## FA 20:5

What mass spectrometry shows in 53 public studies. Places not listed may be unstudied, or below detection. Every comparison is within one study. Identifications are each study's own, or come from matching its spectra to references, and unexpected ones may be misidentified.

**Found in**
- blood serum (Homo sapiens)	5 studies
- heart (Mus musculus)	5 studies
- blood plasma (Homo sapiens)	4 studies
- blood serum (Mus musculus)	4 studies
- liver (Mus musculus)	3 studies
- coelomic fluid (Azumapecten farreri)	1 study
- copepodite (Calanus helgolandicus with Calanus finmarchicus)	1 study
- cultured cells (Emiliania huxleyi)	1 study
- cultured cells (Emiliania huxleyi with Emiliania huxleyi virus)	1 study
- blood (Homo sapiens)	1 study
- HEK293T cells (Homo sapiens)	1 study
- skeletal muscle (Homo sapiens)	1 study
- heart left ventricle (Homo sapiens)	1 study
- colorectal tumor (Homo sapiens)	1 study
- NCI-H460 cells (Homo sapiens)	1 study
- HEC-1-B cells (Homo sapiens)	1 study
- breast milk (Homo sapiens)	1 study
- N/TERT-1 cells (Homo sapiens)	1 study
- 786-O xenograft tumor (Homo sapiens with Mus musculus)	1 study
- esophageal squamous cell carcinoma cells (Homo sapiens)	1 study
- PANC-1 cells (Homo sapiens)	1 study
- SW1990 cells (Homo sapiens)	1 study
- bone marrow-derived dendritic cells (Mus musculus)	1 study
- gastrocnemius muscle (Mus musculus)	1 study
- feces (Mus musculus)	1 study
- epidermis (Mus musculus)	1 study
- bone marrow-derived osteoclasts (Mus musculus)	1 study
- hepatocellular carcinoma (Mus musculus)	1 study
- skin wound (Mus musculus)	1 study
- skin (Mus musculus)	1 study
- tear fluid (Mus musculus)	1 study
- inner ear (Mus musculus)	1 study
- brown adipose tissue (Mus musculus)	1 study
- kidney (Mus musculus)	1 study
- cerebral cortex (Mus musculus)	1 study
- retina (Mus musculus)	1 study
- blood serum (Sus scrofa)	1 study
- backfat (Sus scrofa)	1 study
- liver (Sus scrofa)	1 study

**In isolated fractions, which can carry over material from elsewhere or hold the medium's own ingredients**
- Huh7 cells, Golgi apparatus (Homo sapiens)	1 study

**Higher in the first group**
- four weeks of swimming exercise vs sedentary [heart tissue of C57BL/6J mice]: 1.9x (n=5)
- Rhein hydrogel vs vehicle [biofilm-infected diabetic skin wound tissue of C57BL/6J mice]: 2.1x (n=3)

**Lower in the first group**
- control purified diet vs chow, at baseline (0 h) [blood serum of mice]: 5.5x (n=5)
- ketogenic diet vs chow, at baseline (0 h) [blood serum of mice]: 3.8x (n=5)
- end-stage renal disease vs healthy [blood serum of adults]: 1.9x (n=68)
- A769662 (8 h) vs DMSO [SV40 large T-immortalized mouse embryonic fibroblasts]: 1.9x (n=3)
- A769662 plus erastin vs erastin alone (8 h) [SV40 large T-immortalized mouse embryonic fibroblasts]: 1.8x (n=3)
- two-hit HFpEF (high-fat diet + L-NAME) vs control [heart tissue of mice]: 5.2x (n=3)
- nicotinamide riboside chow (8 weeks) vs control chow, Taz knockout [heart of mice]: 2.5x (n=6)
- high-fat diet vs normal control chow [kidneys of 8-month-old female C57BL/6J mice]: 2.5x (n=3)
- avasimibe vs none, both on a high-fat diet [kidneys of 8-month-old female C57BL/6J mice]: 2.2x (n=3)